1-Methyl-4-imidazoleacetic acid

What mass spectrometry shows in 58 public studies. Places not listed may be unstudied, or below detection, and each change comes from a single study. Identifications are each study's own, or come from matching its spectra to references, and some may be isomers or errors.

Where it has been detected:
  blood plasma (Homo sapiens): 10 studies
  blood serum (Homo sapiens): 6 studies
  blood serum (Mus musculus): 6 studies
  feces (Homo sapiens): 4 studies
  feces (Mus musculus): 3 studies
  liver (Mus musculus): 3 studies
  urine (Homo sapiens): 2 studies
  breast milk (Homo sapiens): 2 studies
  cecal contents (Mus musculus): 2 studies
  gastrocnemius muscle (Mus musculus): 2 studies
  blood plasma (Mus musculus): 2 studies
  brain (Mus musculus): 2 studies
  blood serum (Rattus norvegicus): 2 studies
  leaf (Amaranthus caudatus): 1 study
  leaf (Amaranthus cruentus): 1 study
  leaf (Amaranthus hypochondriacus): 1 study
  feces (Felis catus): 1 study
  subcutaneous adipose tissue (Gallus gallus domesticus): 1 study
  colostrum (Homo sapiens): 1 study
  Ramos cells (Homo sapiens): 1 study
  skin (Homo sapiens): 1 study
  patient-derived xenograft tumor (Homo sapiens with Mus musculus): 1 study
  breast tumor (Homo sapiens): 1 study
  meconium (Homo sapiens): 1 study
  glioblastoma xenograft (Homo sapiens with Mus musculus): 1 study
  pancreas (Homo sapiens): 1 study
  Panc 10.05 cells (Homo sapiens): 1 study
  ISE6 cells (Ixodes scapularis): 1 study
  ISE6 cells (Ixodes scapularis with Anaplasma phagocytophilum): 1 study
  ISE6 cells (Ixodes scapularis with Borrelia burgdorferi): 1 study
  ISE6 cells (Ixodes scapularis with Rickettsia buchneri): 1 study
  lung (Mus musculus): 1 study
  epididymal white adipose tissue (Mus musculus): 1 study
  skeletal muscle (Mus musculus): 1 study
  visceral white adipose tissue (Mus musculus): 1 study
  prostate (Mus musculus): 1 study
  placenta (Mus musculus): 1 study
  fetal serum (Mus musculus): 1 study
  quadriceps muscle (Mus musculus): 1 study
  striatum (Mus musculus): 1 study
  cecal content (Rattus norvegicus): 1 study
  esophagus (Rattus norvegicus): 1 study
  blood serum (Sus scrofa): 1 study
  placenta (Sus scrofa): 1 study
  heart (Sus scrofa): 1 study
  leaf (Vitis vinifera): 1 study
  supragingival dental plaque (microbial community with Homo sapiens): 1 study

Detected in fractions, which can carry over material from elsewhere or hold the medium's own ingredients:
  MSIE cells, culture medium (Mus musculus): 1 study

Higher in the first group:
  human EDTA blood plasma from adults in HLA-identical sibling stem cell transplant pairs | transplant recipients at acute GVHD onset vs healthy sibling donors | 1.6× (n=26)
  lung of female ApoE-/- mice | smoking cessation after 3 months vs continued cigarette smoke, 6 months | 2.1× (n=9)
  lung of female ApoE-/- mice | switch to CHTP 1.2 after 3 months vs continued cigarette smoke, 6 months | 1.7× (n=9)
  quadriceps muscle of adult male C57BL/6NTac mice | clenbuterol (5 days) vs regular water, both overnight fasted | 2.3× (n=7)
  quadriceps muscle of adult male C57BL/6NTac mice | 30 min after i.p. glucose vs fasted, on regular water | 1.9× (n=7)

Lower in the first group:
  blood plasma of male BALB/c mice with experimental autoimmune myocarditis | day 21 vs day 10 of experimental autoimmune myocarditis, vehicle-treated | 1.6× (n=6)
  faeces of 8-week-old male C57BL/6 mice | antibiotic cocktail (3 days) vs untreated | 4.2× (n=38)
  feces of female C57BL/6J mice | antibiotic treatment vs untreated | 3.2× (n=8)
  leaves of 2-month-old greenhouse-grown Amaranthus cruentus plants | cultivar Hopi Red Dye vs Golden Giant | 1.7× (n=3)
  lenses of wild-type C57BL/6J mice | postnatal day 9 vs postnatal day 6 | 2.5× (n=4)
  liver of adult male C57BL/6J mice | high-fat diet vs standard diet, wild type | 1.5× (n=5)
  liver of adult male C57BL/6J mice | high-fat diet vs standard diet, NQO1 transgenic | 1.6× (n=5)
  lung of female ApoE-/- mice | cigarette smoke vs filtered air, 6 months | 2× (n=9)